Title: Phospholipid changes in mouse megakaryocyte cultures treated with the GPAT inhibitor FSG67

Mouse bone marrow cells were cultured for 7 days with thrombopoietin to generate megakaryocytes, with either 160 µM FSG67 or DMSO vehicle added from 24 h. FSG67 inhibits glycerol-3-phosphate acyltransferase, which catalyses the first committed step of de novo glycerolipid synthesis. Megakaryocytes were enriched on a BSA gradient, and their phospholipids were measured by negative-ion shotgun lipidomics.

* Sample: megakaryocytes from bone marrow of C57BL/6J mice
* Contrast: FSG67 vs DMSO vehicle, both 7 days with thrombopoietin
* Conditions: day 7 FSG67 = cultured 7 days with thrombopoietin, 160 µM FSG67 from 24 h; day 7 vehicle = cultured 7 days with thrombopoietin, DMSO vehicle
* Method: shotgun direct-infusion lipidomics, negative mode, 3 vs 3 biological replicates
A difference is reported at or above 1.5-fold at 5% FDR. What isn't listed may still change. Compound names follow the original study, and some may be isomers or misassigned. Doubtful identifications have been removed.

Of 86 compounds tested, 20 were higher and 31 lower in “day 7 FSG67” than in “day 7 vehicle”.

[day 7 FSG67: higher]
* LPE 18:2	14-fold
* PA 16:0_18:2	7.7-fold
* PE O-18:1_18:2	7.5-fold
* PA 16:0_16:0	6.4-fold
* PE O-16:1_18:2	6.3-fold
* CL 72:8	6.2-fold
* LPC 18:0	5.2-fold
* PC 16:0_16:0	4.4-fold
* PA 16:0_18:1	3.3-fold
* PA 18:1_18:2	3.1-fold
* PS 18:0_18:2	3-fold
* PI 16:0_18:2	2.7-fold
* PA 18:1_20:4	2.5-fold
* PI 18:0_18:1	2.4-fold
* PI 18:0_18:2	2.3-fold
* PA 16:0_20:4	2-fold
* LPE 18:1	2-fold
* PC 18:0_18:2	1.9-fold
* CL 72:7	1.8-fold
* LPC 16:0	1.7-fold

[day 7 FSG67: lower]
* LPG 18:1	32-fold
* PG 18:1_18:2	6.4-fold
* PE 18:1_18:1	6.4-fold
* PG 16:0_18:1	4.1-fold
* PE O-16:1_22:6	3.9-fold
* PE O-16:1_20:4	3.4-fold
* PE 18:0_20:4	3.2-fold
* PE 18:0_22:5	2.9-fold
* PE O-16:1_22:5	2.9-fold
* LPI 18:0	2.8-fold
* PS 18:0_22:4	2.8-fold
* PE O-18:1_22:6	2.8-fold
* PI 16:0_20:3	2.7-fold
* PS 18:0_18:1	2.6-fold
* PE O-16:1_22:4	2.6-fold
* PC 18:1_20:4	2.5-fold
* PE 16:0_20:4	2.4-fold
* PE 16:0_18:1	2.3-fold
* PS 18:0_20:4	2.3-fold
* LPG 16:0	2.2-fold
* PE 18:0_22:4	2.2-fold
* PC 18:1_18:1	2.2-fold
* LPC 18:1	2.1-fold
* PE 18:1_22:6	2.1-fold
* PE 18:1_20:4	2.1-fold
* PE O-18:1_22:5	2-fold
* LPG 18:0	2-fold
* PE 18:0_18:1	1.8-fold
* PE O-18:0/20:4	1.8-fold
* PS 18:0_22:6	1.7-fold
* PE O-18:1_20:4	1.6-fold

Many linoleate-containing species rise with FSG67, including LPE 18:2 (13.8x), PA 16:0_18:2 (7.7x), PE O-18:1_18:2 (7.5x) and PE O-16:1_18:2 (6.3x). Phosphatidylglycerols, dioleoyl PE and ether-PE species with 20- or 22-carbon polyunsaturated chains fall, for example LPG 18:1 (32.4x), PG 18:1_18:2 (6.4x), PE 18:1_18:1 (6.4x) and PE O-16:1_22:6 (3.9x). The inhibitor also reduces megakaryocyte maturation, so some of these differences may come from a less mature cell population rather than a direct effect on lipid synthesis.